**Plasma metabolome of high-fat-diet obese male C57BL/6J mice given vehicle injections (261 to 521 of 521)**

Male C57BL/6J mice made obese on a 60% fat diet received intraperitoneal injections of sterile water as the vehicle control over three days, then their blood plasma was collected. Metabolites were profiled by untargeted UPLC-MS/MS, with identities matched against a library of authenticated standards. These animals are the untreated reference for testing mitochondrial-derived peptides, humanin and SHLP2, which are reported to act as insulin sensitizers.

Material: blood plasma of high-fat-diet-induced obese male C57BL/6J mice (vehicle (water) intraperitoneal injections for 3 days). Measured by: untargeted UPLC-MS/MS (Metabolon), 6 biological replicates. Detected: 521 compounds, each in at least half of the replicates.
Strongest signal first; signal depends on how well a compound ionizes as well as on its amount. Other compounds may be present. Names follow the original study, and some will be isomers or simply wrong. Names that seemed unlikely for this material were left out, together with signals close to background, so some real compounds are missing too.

| rank | metabolite | found in |
| --- | --- | --- |
| 261 | LPI 20:4 | 6/6 |
| 262 | Glucuronic acid | 6/6 |
| 263 | 7-Methylguanine | 6/6 |
| 264 | Imidazolelactic acid | 6/6 |
| 265 | Fumaric acid | 6/6 |
| 266 | Glycerophosphoglycerol | 6/6 |
| 267 | N1-Methyl-2-pyridone-5-carboxamide | 6/6 |
| 268 | N-Acetylglutamic acid | 6/6 |
| 269 | PC 16:1_18:3 | 6/6 |
| 270 | p-Cresol glucuronide | 6/6 |
| 271 | Hypotaurine | 6/6 |
| 272 | Cer 18:0;O2/16:0 | 6/6 |
| 273 | Nonadecanoic acid | 6/6 |
| 274 | Azelaic acid | 6/6 |
| 275 | Glycolic acid | 6/6 |
| 276 | Mannitol or Sorbitol | 6/6 |
| 277 | CAR 10:1 | 6/6 |
| 278 | CAR 6:0 | 6/6 |
| 279 | Taurocholic acid | 6/6 |
| 280 | 4-Hydroxyphenyllactic acid | 6/6 |
| 281 | Isovalerylcarnitine | 6/6 |
| 282 | Thioproline | 6/6 |
| 283 | 1-Methyladenosine | 6/6 |
| 284 | Cysteine | 6/6 |
| 285 | PE 18:0_18:1 | 6/6 |
| 286 | 14-HDoHE or 17-HDoHE | 6/6 |
| 287 | gamma-Glu-Met | 6/6 |
| 288 | Ergothioneine | 6/6 |
| 289 | gamma-Glu-His | 6/6 |
| 290 | 5-Methyl-2'-deoxycytidine | 6/6 |
| 291 | Tauromuricholic acid | 6/6 |
| 292 | Oxalic acid | 6/6 |
| 293 | gamma-Glu-Tyr | 6/6 |
| 294 | Imidazolepropionic acid | 6/6 |
| 295 | Stearidonic acid | 6/6 |
| 296 | 2-Hydroxy-3-methylpentanoic acid | 6/6 |
| 297 | cis-Aconitic acid | 6/6 |
| 298 | 5'-Methylthioadenosine | 6/6 |
| 299 | epsilon-(gamma-Glutamyl)lysine | 6/6 |
| 300 | PE 18:2_20:4 | 6/6 |
| 301 | CAR 8:0 | 6/6 |
| 302 | LPC P-16:0 | 6/6 |
| 303 | Cystathionine | 6/6 |
| 304 | Glutarylcarnitine | 6/6 |
| 305 | Hexanoylglycine | 6/6 |
| 306 | N-Acetylglucosamine or N-Acetylgalactosamine | 6/6 |
| 307 | FA 22:1 | 6/6 |
| 308 | Sphinganine | 6/6 |
| 309 | Pimelylcarnitine or Methyladipoylcarnitine | 6/6 |
| 310 | 3-Hydroxydodecanoic acid | 6/6 |
| 311 | Isocitric acid | 6/6 |
| 312 | 5-Hydroxylysine | 6/6 |
| 313 | Arabonic acid or Xylonic acid | 6/6 |
| 314 | LPI 18:0 | 6/6 |
| 315 | 3-Hydroxymyristic acid | 6/6 |
| 316 | Caproic acid | 6/6 |
| 317 | PE P-18:0/18:1 | 6/6 |
| 318 | Picolinic acid | 6/6 |
| 319 | gamma-Glu-Ile | 6/6 |
| 320 | N-Acetyltaurine | 6/6 |
| 321 | PG 18:0_18:1 | 6/6 |
| 322 | Corticosterone | 6/6 |
| 323 | CAR 10:0 | 6/6 |
| 324 | Pro-Gly | 6/6 |
| 325 | Benzoic acid | 6/6 |
| 326 | 16-Hydroxyhexadecanoic acid | 6/6 |
| 327 | DG 16:1_18:2 | 6/6 |
| 328 | ADP | 6/6 |
| 329 | gamma-Glu-Leu | 6/6 |
| 330 | 2-Hydroxyadipic acid | 6/6 |
| 331 | Caprylic acid | 6/6 |
| 332 | PE P-16:0/18:1 | 6/6 |
| 333 | N-Acetylleucine | 6/6 |
| 334 | Sphinganine 1-phosphate | 6/6 |
| 335 | Sphingosine | 4/6 |
| 336 | Methylsuccinic acid | 6/6 |
| 337 | Succinylcarnitine | 6/6 |
| 338 | Deoxycholic acid | 6/6 |
| 339 | DG 14:0_18:1 or DG 16:0_16:1 | 6/6 |
| 340 | S-Sulfocysteine | 6/6 |
| 341 | LPE P-16:0 | 6/6 |
| 342 | Maleic acid | 6/6 |
| 343 | LPE P-18:0 | 6/6 |
| 344 | Tiglylglycine | 6/6 |
| 345 | FA 12:1 | 6/6 |
| 346 | 3-Hydroxydecanoic acid | 6/6 |
| 347 | Tricarballylic acid | 6/6 |
| 348 | Cadaverine | 6/6 |
| 349 | MG 16:1 | 6/6 |
| 350 | N-Acetylasparagine | 6/6 |
| 351 | Adenine | 6/6 |
| 352 | 5-Hydroxyindoleacetic acid | 6/6 |
| 353 | Uracil | 6/6 |
| 354 | Phenol sulfate | 6/6 |
| 355 | gamma-Carboxyglutamic acid | 6/6 |
| 356 | ADP-ribose | 6/6 |
| 357 | N-Acetylphenylalanine | 6/6 |
| 358 | 2-Hydroxyisocaproic acid | 6/6 |
| 359 | gamma-Glu-Glu | 6/6 |
| 360 | DG 16:0_16:0 | 6/6 |
| 361 | 5-Methylcytidine | 6/6 |
| 362 | N-Acetylmethionine | 6/6 |
| 363 | N-Acetylarginine | 5/6 |
| 364 | Thiamine | 6/6 |
| 365 | CAR 5:0 | 6/6 |
| 366 | Imidazoleacetic acid | 6/6 |
| 367 | 17-Methylstearic acid | 6/6 |
| 368 | 4-Acetamidobutanoic acid | 6/6 |
| 369 | MG 20:4 | 6/6 |
| 370 | Nicotinamide N-oxide | 6/6 |
| 371 | beta-Muricholic acid | 6/6 |
| 372 | Phenylpyruvic acid | 6/6 |
| 373 | 3-Methylcrotonylglycine | 6/6 |
| 374 | MG 18:3 | 6/6 |
| 375 | Quinolinic acid | 6/6 |
| 376 | LacCer 18:1;O2/16:0 | 5/6 |
| 377 | Erythritol | 6/6 |
| 378 | 1-Pyrroline-5-carboxylic acid | 6/6 |
| 379 | CMP | 6/6 |
| 380 | 3-Hydroxyoctanoic acid | 6/6 |
| 381 | Xanthurenic acid | 6/6 |
| 382 | Glutaric acid | 6/6 |
| 383 | MG 22:6 | 6/6 |
| 384 | Isovalerylglycine | 6/6 |
| 385 | DG 16:0_18:3 | 5/6 |
| 386 | Suberic acid | 6/6 |
| 387 | Orotidine | 6/6 |
| 388 | Butyrylglycine | 6/6 |
| 389 | 12,13-DiHOME | 6/6 |
| 390 | 2,3-Dihydroxyisovaleric acid | 6/6 |
| 391 | 3-Hydroxy-2-ethylpropionic acid | 6/6 |
| 392 | gamma-Glu-Phe | 6/6 |
| 393 | N-Acetylputrescine | 6/6 |
| 394 | FA 22:2 | 6/6 |
| 395 | Thiamine monophosphate | 6/6 |
| 396 | Stachydrine | 6/6 |
| 397 | Ribose 1-phosphate | 6/6 |
| 398 | SM 32:2;O2 | 6/6 |
| 399 | N-Acetylhistidine | 6/6 |
| 400 | Chenodeoxycholic acid | 6/6 |
| 401 | IMP | 6/6 |
| 402 | PE P-16:0/18:2 | 5/6 |
| 403 | Heptanoic acid | 6/6 |
| 404 | N-Acetylthreonine | 6/6 |
| 405 | PI 18:0_18:2 | 6/6 |
| 406 | Sebacic acid | 6/6 |
| 407 | 8-Hydroxyoctanoic acid | 6/6 |
| 408 | S1P | 6/6 |
| 409 | LPA 18:2 | 6/6 |
| 410 | 3-Hydroxy-2-oxindole | 6/6 |
| 411 | 2-Oxoarginine | 6/6 |
| 412 | Cystine | 6/6 |
| 413 | 2-Hydroxyphenylacetic acid | 6/6 |
| 414 | Adenosine | 6/6 |
| 415 | Carboxyethyl-GABA | 5/6 |
| 416 | DG 32:1 | 6/6 |
| 417 | 4-Pyridoxic acid | 6/6 |
| 418 | 7alpha-Hydroxy-3-oxo-4-cholestenoic acid | 6/6 |
| 419 | 2-Oxobutanoic acid | 4/6 |
| 420 | Octadecanedioic acid | 6/6 |
| 421 | 3-Hydroxyhexanoic acid | 6/6 |
| 422 | Phosphocreatine | 6/6 |
| 423 | LPG 18:2 | 6/6 |
| 424 | Ribose | 5/6 |
| 425 | MG 20:3 | 6/6 |
| 426 | Ophthalmic acid | 6/6 |
| 427 | PE 18:2_18:2 | 4/6 |
| 428 | PI 16:0_18:2 | 6/6 |
| 429 | Carbamoylaspartic acid | 6/6 |
| 430 | gamma-Glu-Trp | 6/6 |
| 431 | 3-Methylcytidine | 6/6 |
| 432 | Undecanedioic acid | 6/6 |
| 433 | N2,N5-Diacetylornithine | 6/6 |
| 434 | 4-Guanidinobutanoic acid | 6/6 |
| 435 | Hexadecanedioic acid | 6/6 |
| 436 | N-Acetyl-3-methylhistidine | 6/6 |
| 437 | N6-Acetyllysine | 6/6 |
| 438 | 4-Hydroxyphenylpyruvic acid | 6/6 |
| 439 | 2-Aminooctanoic acid | 6/6 |
| 440 | N-Acetylisoleucine | 6/6 |
| 441 | N-Formylmethionine | 6/6 |
| 442 | Taurodeoxycholic acid | 5/6 |
| 443 | Tartronic acid | 4/6 |
| 444 | Arabitol or Xylitol | 6/6 |
| 445 | LPE P-18:1 | 5/6 |
| 446 | FAD | 6/6 |
| 447 | 15-HETE | 6/6 |
| 448 | N-Acetyl-beta-alanine | 6/6 |
| 449 | CAR 5:1 | 4/6 |
| 450 | Valerylglycine | 6/6 |
| 451 | Tauroursodeoxycholic acid | 6/6 |
| 452 | N-Acetyltyrosine | 6/6 |
| 453 | 3-Hydroxyisovaleric acid | 4/6 |
| 454 | Tetradecanedioic acid | 6/6 |
| 455 | cAMP | 6/6 |
| 456 | Phenyllactic acid | 6/6 |
| 457 | Homocitrulline | 6/6 |
| 458 | N-Acetylkynurenine | 6/6 |
| 459 | Cholic acid | 4/6 |
| 460 | Taurochenodeoxycholic acid | 6/6 |
| 461 | Dihydrothymine | 4/6 |
| 462 | Cytosine | 6/6 |
| 463 | Isovaleric acid | 3/6 |
| 464 | C-Glycosyltryptophan | 6/6 |
| 465 | O-Sulfotyrosine | 6/6 |
| 466 | S-Methylcysteine | 6/6 |
| 467 | Anthranilic acid | 4/6 |
| 468 | Dodecanedioic acid | 6/6 |
| 469 | N-Acetyl-S-(3-hydroxypropyl)cysteine | 6/6 |
| 470 | 5-Hydroxyhexanoic acid | 4/6 |
| 471 | N-Glycolylneuraminic acid | 6/6 |
| 472 | Xylose | 4/6 |
| 473 | Ribitol | 6/6 |
| 474 | Linoleoyl ethanolamide | 6/6 |
| 475 | Pyridoxamine | 5/6 |
| 476 | Gluconic acid | 3/6 |
| 477 | Taurohyodeoxycholic acid | 6/6 |
| 478 | Eicosanedioic acid | 6/6 |
| 479 | 6-Oxopiperidine-2-carboxylic acid | 5/6 |
| 480 | N-Acetylneuraminic acid | 6/6 |
| 481 | Hippuric acid | 6/6 |
| 482 | N-Oleoyl taurine | 6/6 |
| 483 | N-Acetylcitrulline | 6/6 |
| 484 | Biliverdin | 6/6 |
| 485 | 3-Methoxytyrosine | 4/6 |
| 486 | Capryloylglycine | 5/6 |
| 487 | Dihydrouracil | 6/6 |
| 488 | N2,N2-Dimethylguanosine | 4/6 |
| 489 | 7-Ketodeoxycholic acid | 5/6 |
| 490 | N2,N6-Diacetyllysine | 6/6 |
| 491 | N5-Acetylornithine | 6/6 |
| 492 | S-Methylglutathione | 6/6 |
| 493 | Kynurenic acid | 6/6 |
| 494 | N-Acetylvaline | 6/6 |
| 495 | 3-Hydroxysebacic acid | 4/6 |
| 496 | Riboflavin | 6/6 |
| 497 | 2-Methylbutyrylglycine | 6/6 |
| 498 | Dihydrobiopterin | 6/6 |
| 499 | Propionylglycine | 5/6 |
| 500 | Dihydroorotic acid | 4/6 |
| 501 | Biopterin | 6/6 |
| 502 | 5-Methyluridine | 6/6 |
| 503 | N6-Carbamoylthreonyladenosine | 6/6 |
| 504 | Trigonelline | 3/6 |
| 505 | Allantoic acid | 6/6 |
| 506 | 6-Hydroxyindole sulfate | 6/6 |
| 507 | S-Adenosylhomocysteine | 6/6 |
| 508 | Thyroxine | 6/6 |
| 509 | Succinyladenosine | 6/6 |
| 510 | N-Formylphenylalanine | 6/6 |
| 511 | 2-Hydroxyoctanoic acid | 3/6 |
| 512 | Indole-3-carboxylic acid | 6/6 |
| 513 | Indoleacetylglycine | 6/6 |
| 514 | Xanthosine | 6/6 |
| 515 | 4-Methylcatechol sulfate | 3/6 |
| 516 | Inosine | 6/6 |
| 517 | alpha-Muricholic acid | 4/6 |
| 518 | Hydantoin-5-propionic acid | 4/6 |
| 519 | Isobutyrylglycine | 3/6 |
| 520 | Ursodeoxycholic acid | 3/6 |
| 521 | N-Acetylcarnosine | 3/6 |